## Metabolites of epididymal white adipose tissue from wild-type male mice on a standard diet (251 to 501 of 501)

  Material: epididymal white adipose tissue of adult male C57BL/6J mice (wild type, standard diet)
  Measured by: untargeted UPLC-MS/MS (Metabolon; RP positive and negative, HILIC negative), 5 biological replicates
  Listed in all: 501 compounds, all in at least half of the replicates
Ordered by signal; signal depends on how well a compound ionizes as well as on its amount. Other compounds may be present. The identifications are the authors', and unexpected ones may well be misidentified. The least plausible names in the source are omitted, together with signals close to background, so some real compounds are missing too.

  Imidazolelactic acid
  LPE P-16:0
  LPI 20:4
  3-Ureidopropionic acid
  LPI 18:1
  PC 14:0_16:0
  Aconitic acid
  1,5-Anhydroglucitol
  Fructose
  Sphinganine
  PC 18:2_18:3
  DG 18:2_20:4
  N1-Methyl-4-pyridone-3-carboxamide
  PS 18:0_18:1
  Trimethylamine N-oxide
  CAR 10:0;OH
  N-Acetylalanine
  Sedoheptulose 7-phosphate
  Cer 18:1;O2/18:0
  CAR 18:0
  Mead acid
  Phenol sulfate
  Galactosylhydroxylysine
  Ketoleucine
  SM 37:1;O2
  FA 22:4	found in 4 of 5
  Spermidine
  3-Hydroxyisobutyric acid
  Gluconic acid
  Stachydrine
  CAR 14:1
  Azelaic acid
  Carnosine
  N-Acetylglutamine
  Maltotriose
  4-Guanidinobutanoic acid
  Cer 18:0;O2/16:0
  Nonadecanoic acid
  Hypotaurine
  Retinol
  SM 35:1;O2
  LPE P-18:1
  N,N,N-Trimethyl-alanylproline betaine
  DG 16:0_18:3
  N1-Methyl-2-pyridone-5-carboxamide
  MG 22:6
  N-Acetyltaurine
  2-Aminoadipic acid
  UDP-glucose
  N-Acetylglucosamine or N-Acetylgalactosamine
  SM 18:1;O2/14:0 or SM 16:1;O2/16:0
  MG 20:3
  DG 18:1_20:4
  Ribonic acid	found in 4 of 5
  Sedoheptulose
  3-Aminoisobutyric acid
  PE P-18:0/18:2
  LPC 16:1
  Glucuronic acid
  Uracil
  Sphingadienine
  SM 39:1;O2
  3-Methyl-2-oxobutanoic acid
  Benzoic acid
  MG 18:3
  Deoxycytidine
  Glutathione
  p-Cresol sulfate
  16-Hydroxyhexadecanoic acid
  N-Acetylneuraminic acid
  Succinyladenosine
  Cer 38:1;O2
  S-Adenosylhomocysteine
  PE P-18:1/18:1
  Indoxyl sulfate
  Stearidonic acid
  C-Glycosyltryptophan
  SM 36:0;O2
  CAR 6:0
  FA 22:1
  Mannonic acid
  SM 18:2;O2/18:1
  Linoleoyl ethanolamide
  LPI 18:2
  DG 18:0_18:2
  Kynurenine
  LPI 16:0
  Guanidinoethyl sulfonate
  N-Acetylmethionine
  3-Methyl-2-oxovaleric acid
  Acetylglycine
  3-Hydroxybutyric acid	found in 4 of 5
  Mannose
  3-Hydroxyadipic acid
  gamma-Tocopherol or beta-Tocopherol
  beta-Guanidinopropionic acid
  Guanine
  gamma-Glu-Glu
  delta-Tocopherol
  Fructoselysine
  FA 16:3
  LPS 18:2
  Cholest-4-en-3-one
  Nicotinamide N-oxide
  Pyridoxamine
  SM 18:2;O2/24:2
  DG 14:0_18:1 or DG 16:0_16:1
  Ethylmalonic acid	found in 4 of 5
  3-Phosphoglyceric acid
  12,13-DiHOME	found in 4 of 5
  Sucrose
  Mannitol or Sorbitol
  3-Hydroxydecanoic acid
  SM 40:3;O2
  MG 14:0
  CAR 20:4
  N-Glycolylneuraminic acid
  DG 18:2_22:6
  CAR 12:0
  gamma-Glu-Gln
  SM 39:2;O2
  N6-Methyllysine
  PE P-18:0/18:1
  Adenosine 2'-phosphate
  Glutaric acid
  14-HDoHE or 17-HDoHE
  PC P-16:0/16:0
  FA 10:1
  Phosphocreatine
  N-Palmitoyltaurine
  Homocitrulline
  gamma-Glu-Thr
  LPS 18:1
  Imidazolepropionic acid
  N-Acetylleucine
  LPG 18:1
  Ophthalmic acid
  HexCer 18:1;O2/16:0
  N-Acetylthreonine
  DG 16:0_20:4
  3-Hydroxydodecanoic acid
  5-Hydroxyindoleacetic acid
  Tartronic acid
  UDP-glucuronic acid
  Betaine
  N-Acetylmethionine sulfoxide
  N-Oleoyl taurine
  epsilon-(gamma-Glutamyl)lysine
  Xanthosine
  1-Ribosylimidazoleacetic acid
  N-Acetylhistidine
  UDP-galactose
  DG 18:0_20:4
  4-Hydroxyphenyllactic acid
  Methylsuccinic acid	found in 4 of 5
  CAR 20:1
  Palmitoleoyl ethanolamide
  Pseudouridine
  N-Linoleoyltaurine
  FAD
  LPG 18:2
  Nicotinamide riboside	found in 4 of 5
  Pyridoxal
  Cer 32:1;O2
  3-Hydroxyoctanoic acid
  Inositol 1-phosphate	found in 4 of 5
  CAR 8:0
  Pi-Methylimidazoleacetic acid
  LPE P-18:0
  CAR 17:0
  Maltotetraose	found in 4 of 5
  Pro-Hyp
  CAR 12:1	found in 4 of 5
  Serotonin	found in 4 of 5
  Taurocholic acid	found in 4 of 5
  2-Hydroxyheptanoic acid
  9,10-DiHOME	found in 4 of 5
  gamma-Tocotrienol	found in 3 of 5
  MG 17:1
  DG 16:0_22:6
  Riboflavin
  Adenylosuccinic acid
  LPS 16:0	found in 4 of 5
  8-Hydroxyoctanoic acid
  PC 14:0_20:4
  Argininosuccinic acid	found in 4 of 5
  MG 15:0	found in 4 of 5
  Deoxyuridine
  N5-Acetylornithine
  CAR 15:0
  PC 16:1_18:3
  Trigonelline	found in 3 of 5
  2-Methylcitric acid or Homocitric acid
  6-Phosphogluconic acid	found in 4 of 5
  4-Hydroxyphenylpyruvic acid
  Tetradecanedioic acid	found in 4 of 5
  N-Acetylglucosaminylasparagine	found in 4 of 5
  Tiglylcarnitine	found in 4 of 5
  Phenylacetylglycine
  3-Ureidoisobutyric acid	found in 4 of 5
  Octadecanedioic acid
  gamma-Glu-Val	found in 4 of 5
  1-Methyladenosine	found in 4 of 5
  4-Hydroxynonenal glutathione
  CAR 18:3	found in 4 of 5
  Hexadecanedioic acid	found in 4 of 5
  N1-Acetylspermidine or N8-Acetylspermidine	found in 3 of 5
  7-Hydroxycholesterol	found in 4 of 5
  6-Oxopiperidine-2-carboxylic acid	found in 4 of 5
  N-Acetylasparagine	found in 4 of 5
  3-Amino-2-piperidone
  Cytosine
  Indolelactic acid
  FA 22:2	found in 4 of 5
  Thiamine	found in 4 of 5
  DG 32:1
  PE 16:0_16:0
  N-Acetylphenylalanine
  SM 18:0;O2/22:0	found in 4 of 5
  Cysteinesulfinic acid
  N-Acetylglucosamine 6-phosphate	found in 3 of 5
  CDP-ethanolamine	found in 3 of 5
  NAD+
  3-Methylglutaconic acid	found in 4 of 5
  2-Oxoarginine	found in 3 of 5
  N-Acetyl-1-methylhistidine	found in 3 of 5
  2-Hydroxydecanoic acid	found in 3 of 5
  N-Stearoyltaurine
  SM 18:2;O2/23:1	found in 4 of 5
  PC P-16:0/16:1	found in 4 of 5
  Cer 40:2;O2
  2-Hydroxy-3-methylpentanoic acid	found in 3 of 5
  gamma-Glu-Ile	found in 4 of 5
  PC P-16:0/18:1	found in 4 of 5
  S-Methylcysteine
  Arabitol or Xylitol	found in 4 of 5
  N-Acetylglucosamine 1-phosphate	found in 4 of 5
  Thiamine monophosphate	found in 3 of 5
  Pantetheine
  LPC 18:3
  Thymidine	found in 4 of 5
  N-Acetylputrescine
  FA 24:6	found in 3 of 5
  CAR 20:2	found in 3 of 5
  Tauromuricholic acid	found in 3 of 5
  3'-Dephospho-CoA-glutathione	found in 3 of 5
  4-Vinylphenol sulfate	found in 3 of 5
  gamma-Glu-Leu	found in 4 of 5
  Pantetheine 4'-phosphate	found in 3 of 5
  Pyridoxamine 5'-phosphate	found in 3 of 5
  gamma-Glu-Lys	found in 4 of 5